**Metabolites in tufted vetch (Vicia cracca) fine roots from a grassland biodiversity experiment**

Fine roots of tufted vetch, a nitrogen-fixing legume, were recovered from soil cores at peak biomass in plots of a grassland biodiversity experiment near Jena, Germany. Roots attached to the sampled plant and thinner than 2 mm were washed, frozen and freeze-dried. They were then extracted in aqueous methanol and profiled by untargeted positive-mode liquid chromatography–mass spectrometry. Plots of different species richness are combined.

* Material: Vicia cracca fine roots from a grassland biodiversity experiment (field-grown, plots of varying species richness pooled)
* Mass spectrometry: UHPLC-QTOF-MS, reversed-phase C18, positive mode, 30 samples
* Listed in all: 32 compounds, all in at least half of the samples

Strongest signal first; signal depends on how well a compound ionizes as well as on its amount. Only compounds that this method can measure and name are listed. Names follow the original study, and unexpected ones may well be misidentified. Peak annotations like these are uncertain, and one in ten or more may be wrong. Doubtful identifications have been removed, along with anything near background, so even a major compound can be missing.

| rank | name | found in |
| --- | --- | --- |
| 1 | Soyasaponin I | 30/30 |
| 2 | Asparagine | 30/30 |
| 3 | 13-OxoODE | 30/30 |
| 4 | Glutamic acid | 30/30 |
| 5 | LPE 18:2 | 30/30 |
| 6 | LPC 16:0 | 30/30 |
| 7 | LPE 16:0 | 30/30 |
| 8 | gamma-Glu-Leu | 30/30 |
| 9 | Arginine | 30/30 |
| 10 | 13-HOTrE | 30/30 |
| 11 | Tyr-Tyr | 29/30 |
| 12 | Oleanolic acid | 23/30 |
| 13 | Vanillic acid | 30/30 |
| 14 | Aspartic acid | 30/30 |
| 15 | Soyasaponin III | 28/30 |
| 16 | gamma-Glu-Phe | 28/30 |
| 17 | Glutamine | 30/30 |
| 18 | Adenine | 30/30 |
| 19 | Chrysoeriol | 30/30 |
| 20 | gamma-Glu-Ile | 30/30 |
| 21 | LPE 18:1 | 30/30 |
| 22 | Tyrosine | 30/30 |
| 23 | Pantothenic acid | 30/30 |
| 24 | 13-Oxo-9,11,15-octadecatrienoic acid | 29/30 |
| 25 | LPE 18:0 | 29/30 |
| 26 | LPC 18:3 | 29/30 |
| 27 | LPE 18:3 | 30/30 |
| 28 | MGMG 18:2 | 29/30 |
| 29 | Pyridoxine | 30/30 |
| 30 | gamma-Glu-Val | 30/30 |
| 31 | Ile-Pro | 26/30 |
| 32 | Ser-Ile | 22/30 |

Soyasaponin I, a triterpenoid saponin typical of legumes, leads the named compounds, and soyasaponin III and oleanolic acid also appear. Asparagine is the second most prominent compound; in legumes it is a major form in which fixed nitrogen is moved around the plant. Several gamma-glutamyl dipeptides are also present.